## Metabolites in rhizosphere soil of potted plants grown without added nitrogen

Seeds from maternal plant lineages with different nitrogen histories were sown into pots of soil that received no additional nitrogen. The soil clinging to the roots, within about 2 mm of the root surface, was brushed off, sieved and freeze-dried. Its small molecules were derivatized and profiled by gas chromatography-mass spectrometry. The rhizosphere holds a mixture of root exudates, microbial products and soil organic matter.

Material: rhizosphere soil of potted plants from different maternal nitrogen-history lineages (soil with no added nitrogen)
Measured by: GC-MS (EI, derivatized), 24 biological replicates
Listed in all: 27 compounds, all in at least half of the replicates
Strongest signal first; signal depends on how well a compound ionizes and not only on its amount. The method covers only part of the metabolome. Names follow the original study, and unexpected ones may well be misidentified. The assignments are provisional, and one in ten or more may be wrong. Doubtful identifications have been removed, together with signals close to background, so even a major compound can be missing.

Rank	Molecule
1	Glycerol
2	Malonic acid
3	Palmitic acid
4	Sucrose
5	Stearic acid
6	MG 16:0
7	MG 18:0
8	Lactic acid
9	Rhamnose
10	Fructose
11	Citric acid
12	Glycolic acid
13	Glycerol 3-phosphate
14	Arabinose
15	Galactose
16	FA 18:1
17	Mannose
18	Hexacosanol
19	Myristic acid
20	Benzoic acid
21	Pentadecanoic acid
22	Succinic acid
23	Threonine
24	myo-Inositol
25	Pyroglutamic acid
26	Fumaric acid
27	Glucose

Glycerol, malonic acid, sucrose and the saturated fatty acids palmitic and stearic acid lead the list, with their monoacylglycerols close behind. Long-chain fatty acids and monoacylglycerols also appear as background from plasticware in derivatized GC-MS, so part of their signal may not come from the soil. The samples pool offspring of several maternal lineages, and the plant species is not stated.